Metabolite changes between 7 and 14 days after flowering in developing grains of indica rice cv. 9311, negative-ion LC-MS

Developing grains of the indica rice cultivar 9311 were collected from field plants at 7 and 14 days after flowering. This interval covers the onset of rapid starch and storage-protein deposition in the endosperm. Freeze-dried grains were extracted with methanol at equal dry mass and analysed by reverse-phase UHPLC-QTOF mass spectrometry in negative ion mode.

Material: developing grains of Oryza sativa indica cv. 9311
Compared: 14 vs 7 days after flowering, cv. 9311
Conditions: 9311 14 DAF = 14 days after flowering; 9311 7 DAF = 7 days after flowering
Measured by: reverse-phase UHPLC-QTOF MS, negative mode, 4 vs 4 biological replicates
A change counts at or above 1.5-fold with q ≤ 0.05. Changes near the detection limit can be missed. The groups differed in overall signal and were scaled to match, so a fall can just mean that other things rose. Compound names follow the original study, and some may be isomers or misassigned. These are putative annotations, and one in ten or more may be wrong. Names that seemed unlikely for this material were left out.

Of 61 compounds compared, 7 were higher and 22 lower in “9311 14 DAF” than in “9311 7 DAF”.

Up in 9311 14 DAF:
Tricin 4'-O-(erythro-beta-guaiacylglyceryl) ether 9''-O-glucoside: 6x, 4/4 agree; Chrysoeriol C-glucoside: 5.8x, 4/4 agree; Swertisin: 5.4x, 4/4 agree; Apigenin 6,8-di-C-arabinoside: 4.3x, 4/4 agree; Luteolin 7-glucoside: 3.2x, 4/4 agree; Tricin 4'-O-(threo-beta-guaiacylglyceryl) ether: 2.1x, 4/4 agree; 9-HOTrE (tentative): 1.7x, 4/4 agree.

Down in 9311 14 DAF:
Tyrosine: 18x, 4/4 agree; Aspartic acid: 12x, 4/4 agree; Sinapic acid: 9.4x, 4/4 agree; 9-HOTrE: 9x, 4/4 agree; Glycerol 2-phosphate: 6x, 4/4 agree; Malic acid: 5.5x, 4/4 agree; Phenylalanine: 3.9x, 4/4 agree; Ferulic acid: 3.4x, 4/4 agree; 3-O-Feruloylquinic acid: 3.4x, 4/4 agree; Succinic acid: 3.3x, 4/4 agree; 4-Hydroxycinnamic acid: 3.3x, 4/4 agree; 1-O-Sinapoyl-beta-D-glucose: 2.9x, 4/4 agree.
Protocatechuic acid O-hexoside: 2.8x, 4/4 agree; Glucose 6-phosphate: 2.6x, 4/4 agree; Isovitexin: 2.6x, 4/4 agree; Quinic acid: 2.4x, 4/4 agree; Salicylic acid 2-O-glucoside: 2.2x, 4/4 agree; N-Acetylglutamic acid: 2x, 4/4 agree; 13-HODE or 9-HODE: 2x, 4/4 agree; Glutamine: 1.9x, 4/4 agree; 1-O-Feruloylglucose: 1.8x, 4/4 agree; Uridine: 1.6x, 4/4 agree.

Free amino acids and organic acids drop sharply by 14 days: tyrosine falls about 18-fold, aspartate about 12-fold and malate about 5-fold. Several hydroxycinnamates, led by sinapic acid, also decline. Several flavone glycosides rise, including a tricin guaiacylglyceryl ether glucoside, chrysoeriol C-glucoside, swertisin and apigenin 6,8-di-C-arabinoside. Part of the general decline may reflect dilution by the accumulating starch.